## Positive-mode metabolites of the whole planktonic community from Lake Taihu at 2:00 during a Microcystis bloom

Surface water from Meiliang Bay, Lake Taihu, was sampled at 2:00 during a Microcystis aeruginosa bloom. The material retained on 0.7 µm glass-fibre filters, which includes bacteria, cyanobacteria, algae and detritus, was extracted for untargeted LC-MS in positive ion mode.

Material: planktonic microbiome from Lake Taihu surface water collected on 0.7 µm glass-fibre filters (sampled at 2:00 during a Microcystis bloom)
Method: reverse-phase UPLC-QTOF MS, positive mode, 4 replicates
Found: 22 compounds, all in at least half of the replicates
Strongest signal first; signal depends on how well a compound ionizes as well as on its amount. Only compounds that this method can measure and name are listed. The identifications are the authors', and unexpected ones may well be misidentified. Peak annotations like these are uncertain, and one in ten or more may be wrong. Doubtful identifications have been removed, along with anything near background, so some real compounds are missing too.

rank	metabolite	seen in
1	DG 16:0_18:3	4/4
2	DG 16:0_18:4	4/4
3	MG 16:0	4/4
4	LPG 16:0	4/4
5	MG 18:0	4/4
6	LPE 18:1	4/4
7	Isoleucine	4/4
8	LPE 16:0	4/4
9	Phenylalanine	4/4
10	LPG 18:1	4/4
11	Pyroglutamic acid	4/4
12	LPG 16:1	2/4
13	PG 16:0_18:1	4/4
14	UMP	4/4
15	Histidine	4/4
16	Arginine	4/4
17	GMP	4/4
18	Glutathione disulfide	4/4
19	Guanosine	4/4
20	CMP	4/4
21	Adenine	4/4
22	Spermidine	3/4

Diacylglycerols pairing 16:0 with 18:3 or 18:4 carry the strongest signals, followed by monoacylglycerols and LPG 16:0. Some of the diacylglycerol signal may come from galactolipids of photosynthetic membranes that break apart in the ion source.